**Metabolites in serum from healthy adults (positive-ion LC-MS)**

Fasting serum from healthy adult volunteers, collected as controls in a chronic kidney disease study, was profiled by untargeted reversed-phase LC-MS in positive ion mode. This mode captures phosphatidylcholines, lysophosphatidylcholines, acylcarnitines, amino acids and other basic or neutral compounds well.

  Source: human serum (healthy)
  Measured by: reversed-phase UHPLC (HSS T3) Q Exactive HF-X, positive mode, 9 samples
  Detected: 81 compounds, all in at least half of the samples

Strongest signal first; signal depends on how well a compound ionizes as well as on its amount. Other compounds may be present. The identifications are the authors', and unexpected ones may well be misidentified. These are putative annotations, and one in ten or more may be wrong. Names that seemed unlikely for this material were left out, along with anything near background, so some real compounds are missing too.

PC 34:2; PC 16:0_20:4; LPC 16:0; PC 18:0_18:2; LPC 18:0; PC 34:1; PC 18:0_20:4; LPC 18:1; LPC 18:2; Carnitine; CAR 2:0.
Tryptophan; PC O-16:0/20:4; SM 34:1;O2; Stachydrine; Choline; PC 16:0_20:5; Phenylalanine; CAR 8:0; LPC 20:3; CAR 10:0; Caffeine.
CAR 18:2; CAR 18:1; PC 18:0_22:6; Phenylacetylglutamine; Pro-Leu; CAR 16:0; Histidine; Tyrosine; PC O-16:0_22:6; Creatine; CAR 14:2.
CAR 12:1; PC 32:2; Methionine; CAR 12:0; CAR 4:0; LPC 20:1; CAR 3:0; Hypoxanthine; LPC 17:0; Phe-Leu; Pipecolic acid.
LPC 15:0; CAR 6:0; LPC 22:5; Guanidinosuccinic acid; CAR 16:1; LPE 18:0; Cortisol; Kynurenine; N1-Methyl-4-pyridone-3-carboxamide; LPE 18:1; Ala-Ile.
Trimethylamine N-oxide; 3-Methylhistidine; Glycine; Citrulline; N6,N6,N6-Trimethyllysine; LPE 16:0; Glutamic acid; Cotinine; Homoarginine; Kynurenic acid; Ergothioneine.
Pantothenic acid; Glu-Leu; Acetoacetic acid; gamma-Glu-Phe; 1-Methylnicotinamide; N2-Acetylornithine; N1-Acetylspermidine; Gly-Phe; N-Lactoyl-phenylalanine; Methylimidazoleacetic acid; N-Acetyltryptophan.
4-Pyridoxic acid; N-Methyllysine; N2,N2-Dimethylguanosine; Glycocholic acid.

Phosphatidylcholines (especially PC 34:2 and PC 16:0_20:4) and lysophosphatidylcholines give the strongest signals, as is typical of serum in positive mode. Free carnitine and acetylcarnitine lead a series of acylcarnitines of varying chain length. Caffeine and cotinine reflect intake of caffeinated drinks and tobacco exposure among the donors.